Metabolite differences between flowers and leaves of Camellia lanceoleosa

Camellia lanceoleosa is a wild diploid oil camellia of section Oleifera, closely related to the tea plant. Flowers and fresh leaves were snap-frozen and freeze-dried, then extracted with 70% methanol. The extracts were analysed by widely targeted UPLC-MS/MS in multiple-reaction-monitoring mode, a method that reports relative peak areas for a predefined panel of plant metabolites.

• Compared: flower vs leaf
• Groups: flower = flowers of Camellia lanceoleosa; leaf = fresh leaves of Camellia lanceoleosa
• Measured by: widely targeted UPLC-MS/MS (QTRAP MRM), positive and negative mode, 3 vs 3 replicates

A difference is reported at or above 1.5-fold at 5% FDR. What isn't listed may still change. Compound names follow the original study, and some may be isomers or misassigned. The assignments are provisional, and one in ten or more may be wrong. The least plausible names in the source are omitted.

Of 46 compounds tested, 16 were higher and 14 lower in “flower” than in “leaf”.

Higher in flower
• Isorhamnetin 3-O-glucoside; 9.2×, 3/3 agree
• LPE 18:2; 7.3×, 3/3 agree
• Spermidine; 4.4×, 3/3 agree
• LPE 16:0; 3.6×, 3/3 agree
• LPC 14:0; 3.5×, 3/3 agree
• Taxifolin; 3.1×, 3/3 agree
• LPE 18:3; 3.1×, 3/3 agree
• Myricetin 3-glucoside; 3×, 3/3 agree
• LPE 18:0; 2.9×, 3/3 agree
• LPC 18:2; 2.9×, 3/3 agree
• Myricetin 3-galactoside; 2.8×, 3/3 agree
• Lauric acid; 2.3×, 3/3 agree
• MG 18:2; 2.1×, 3/3 agree
• LPC 18:3; 1.9×, 3/3 agree
• 2-Aminoadipic acid; 1.8×, 3/3 agree
• LPE 18:1; 1.7×, 3/3 agree

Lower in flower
• Afzelin; 54×, 3/3 agree
• MG 18:1; 7.4×, 3/3 agree
• Gallocatechin; 2.9×, 3/3 agree
• Spermine; 2.8×, 3/3 agree
• 13-Hydroxyoctadecatrienoic acid; 2.7×, 3/3 agree
• 13-HODE; 2.7×, 3/3 agree
• 12,13-DiHOME; 2.7×, 3/3 agree
• 9-HODE; 2.5×, 3/3 agree
• alpha-Linolenic acid (tentative); 2.4×, 3/3 agree
• MG 16:0; 1.9×, 3/3 agree
• 9,10,13-TriHOME; 1.8×, 3/3 agree
• Cadaverine; 1.8×, 3/3 agree
• Quercitrin; 1.8×, 3/3 agree

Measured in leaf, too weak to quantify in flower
• Camelliaside A; 3/3 replicates

Flowers are higher in isorhamnetin 3-O-glucoside, myricetin 3-glucoside and 3-galactoside, taxifolin, spermidine and several lysophospholipids. Leaves are richer in afzelin and in oxidized C18 fatty acids such as 9-HODE, 13-HODE and 12,13-DiHOME. Camelliaside A, a kaempferol glycoside, was not detected in flowers.